**Ethyl alpha-glucopyranoside**

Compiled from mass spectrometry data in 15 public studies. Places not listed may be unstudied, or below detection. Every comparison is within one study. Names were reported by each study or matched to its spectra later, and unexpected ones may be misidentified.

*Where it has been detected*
- blood plasma (Homo sapiens); 7 studies
- blood serum (Homo sapiens); 4 studies
- urine (Homo sapiens); 2 studies
- breast milk (Homo sapiens); 1 study
- skin (Homo sapiens); 1 study
- feces (Mus musculus); 1 study
- blood serum (Rattus norvegicus); 1 study

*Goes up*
- ultra-processed diet vs unprocessed diet (2 weeks each, crossover), in urine (spot and 24-h) of adults in an inpatient feeding trial: 6.4× (n=20)

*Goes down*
- antibiotic treatment vs untreated, in feces of female C57BL/6J mice: quantified only in control (n=8)